## SM 18:2;O2/23:0

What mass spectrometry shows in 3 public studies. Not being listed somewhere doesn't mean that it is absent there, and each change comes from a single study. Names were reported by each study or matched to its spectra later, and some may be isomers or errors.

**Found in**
• blood plasma (Homo sapiens) [2 studies]
• blood (Homo sapiens) [1 study]
• heart (Mus musculus) [1 study]